# Mevalonic acid 5-phosphate

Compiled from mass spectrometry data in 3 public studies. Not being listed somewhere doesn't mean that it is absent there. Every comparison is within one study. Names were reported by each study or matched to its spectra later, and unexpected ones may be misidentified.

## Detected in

whole body (Drosophila melanogaster): 1 study
cerebral cortex (Mus musculus): 1 study
cultured cells (Staphylococcus aureus): 1 study